Title: Trp-His

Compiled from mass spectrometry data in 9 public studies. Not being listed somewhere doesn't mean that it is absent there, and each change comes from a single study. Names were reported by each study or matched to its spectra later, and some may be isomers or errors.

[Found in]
- hemolymph (Apis mellifera)  1 study
- leaf (Avena sativa)  1 study
- liver (Bos grunniens)  1 study
- jejunal contents (Gallus gallus)  1 study
- diabetic foot ulcer (Homo sapiens with Staphylococcus aureus)  1 study
- colon contents (Mus musculus)  1 study
- longissimus dorsi muscle (Ovis aries)  1 study
- leaf (Piper sarmentosum)  1 study
- flower (Piper sarmentosum)  1 study
- fruit (Piper sarmentosum)  1 study
- root (Piper sarmentosum)  1 study
- stem (Piper sarmentosum)  1 study

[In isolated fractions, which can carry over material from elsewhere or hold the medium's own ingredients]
- cultured cells, culture medium (Lacticaseibacillus rhamnosus)  1 study

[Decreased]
- colonic contents of male C57BL/6 mice | DSS-induced colitis vs healthy | 2× (n=8)